Lipids in colonic contents of female C57BL/6J mice 10 days after oral Toxoplasma gondii infection

Female C57BL/6J mice were infected by gavage with brain cysts of the type II T. gondii strain ME49. Colonic contents were collected ten days later, during the acute phase. Toxoplasma is an obligate intracellular apicomplexan parasite, and oral infection of C57BL/6 mice is known to cause intestinal inflammation and weight loss in the acute phase. Lipids were profiled by untargeted reversed-phase LC-MS.

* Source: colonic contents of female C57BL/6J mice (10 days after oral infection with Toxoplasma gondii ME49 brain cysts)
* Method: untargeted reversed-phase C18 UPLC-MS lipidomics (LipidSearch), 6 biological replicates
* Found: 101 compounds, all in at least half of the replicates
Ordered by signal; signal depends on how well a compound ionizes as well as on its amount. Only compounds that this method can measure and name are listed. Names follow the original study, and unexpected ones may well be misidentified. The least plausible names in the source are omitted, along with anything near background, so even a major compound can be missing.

rank	name
1	LPC 16:0
2	PC 16:0_18:2
3	PC 36:4
4	LPC 18:0
5	PC 18:0_18:2
6	PC 38:4
7	PC 32:0
8	LPE 18:0
9	PE 36:2
10	PC 36:1
11	PE 18:0_20:4
12	PC 38:6
13	PE 18:0_22:6
14	SM 34:1;O2
15	PC 36:3
16	PC 40:6
17	PC 32:1
18	PE 36:1
19	Cer 18:1;O2/16:0
20	PE 34:2
21	PC 38:5
22	LPE 16:0
23	SPB 18:1;O2
24	LPC 18:2
25	PE 38:3
26	PE 36:3
27	PC 16:0_18:0
28	PC 34:3
29	PE 16:0_20:4
30	CAR 16:0
31	PE 38:6
32	LPC 20:4
33	PE 34:1
34	CAR 18:2
35	PC 38:2
36	PE P-18:0_20:4
37	DG 18:2_18:2
38	CAR 18:1
39	TG 16:0_18:2_18:2
40	LPC 16:1
41	CAR 14:0
42	TG 18:1_18:2_18:2
43	TG 16:0_18:1_18:2
44	DG 16:0_18:2
45	TG 18:2_18:2_18:2
46	PI 18:0_20:4
47	SPB 18:0;O2
48	LPC 17:0
49	LPC 18:1
50	SM 34:0;O2
51	TG 18:1_18:1_18:2
52	LPC 22:6
53	DG 18:0_18:2
54	CAR 18:0
55	PE P-16:0_20:4
56	DG 18:1_18:2
57	SM 42:2;O2
58	PE P-16:0_22:6
59	PI 36:2
60	TG 16:0_18:1_18:1
61	TG 16:0_16:0_18:2
62	Cer 18:1;O2/18:0
63	LPE 20:4
64	DG 18:0_20:4
65	PE P-18:0_18:2
66	SM 42:1;O2
67	PE 36:4
68	Cer 40:0;O2
69	Cer 18:1;O2/22:0
70	LPE 18:2
71	LPE 22:6
72	LPC 15:0
73	PE P-18:0_18:1
74	SM 38:1;O2
75	PC 36:0
76	TG 18:0_18:1_18:2
77	Cer 18:1;O2/24:1
78	LPC O-16:0
79	SM 36:1;O2
80	LPC 14:0
81	Coenzyme Q9
82	Cer 18:1;O2/24:0
83	PE P-16:0_18:1
84	Cer 42:0;O2
85	TG 16:0_16:0_18:1
86	Cer 18:1;O2/20:0
87	LPI 18:0
88	PE 34:0
89	TG 16:0_18:2_18:3
90	LPE 18:1
91	DG 16:0_18:1
92	PE 32:0
93	PI 38:3
94	HexCer 18:1;O2/22:0
95	PC 36:5
96	LPC O-18:0
97	DG 18:0_18:1
98	HexCer 18:1;O2/16:0
99	SM 40:0;O2
100	LPC 20:3
101	LPG 16:0

Phosphatidylcholines such as PC 16:0_18:2, PC 36:4 and PC 38:4 sit near the top alongside LPC 16:0 and LPC 18:0, while triacylglycerols appear only lower in the list. Colonic contents reflect diet, bile, microbes and shed host material, so reduced feeding and gut inflammation during infection can shape this profile.